**Metabolite changes in the streptophyte alga Mesotaenium endlicherianum after 30 minutes of UV-B**

Mesotaenium endlicherianum is a unicellular zygnematophyte, one of the closest algal relatives of land plants and known for tolerating UV. Cells grown on solid medium received UV-B from lamps peaking at 311 nm on top of their normal visible light. They were compared with plates kept under visible light only and sampled at the same time. Whole cells were lyophilized and extracted in aqueous methanol for untargeted positive-mode LC-MS.

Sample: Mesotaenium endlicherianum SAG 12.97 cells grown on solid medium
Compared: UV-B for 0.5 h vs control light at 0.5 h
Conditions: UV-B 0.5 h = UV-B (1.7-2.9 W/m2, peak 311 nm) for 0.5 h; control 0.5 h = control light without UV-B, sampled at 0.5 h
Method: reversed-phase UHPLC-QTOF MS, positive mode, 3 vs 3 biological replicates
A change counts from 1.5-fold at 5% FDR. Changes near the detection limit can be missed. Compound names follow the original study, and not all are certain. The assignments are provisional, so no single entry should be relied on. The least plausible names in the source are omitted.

Of 27 compounds compared, 4 were higher and none lower in “UV-B 0.5 h” than in “control 0.5 h”.

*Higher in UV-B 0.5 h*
{"compound": "Leucine", "factor": "3.9-fold", "replicates agreeing": "3/3"}
{"compound": "Tryptophan", "factor": "2.7-fold", "replicates agreeing": "3/3"}
{"compound": "5'-Methylthioadenosine", "factor": "1.8-fold", "replicates agreeing": "3/3"}
{"compound": "Phenylalanine", "factor": "1.7-fold", "replicates agreeing": "3/3"}

Within half an hour of UV-B onset, free leucine, tryptophan and phenylalanine are already higher. Leucine shows the largest rise of these amino acids. UV-treated plates also received slightly less photosynthetically active light than the controls, and the compound names come from accurate-mass and fragmentation matching, not from authentic standards.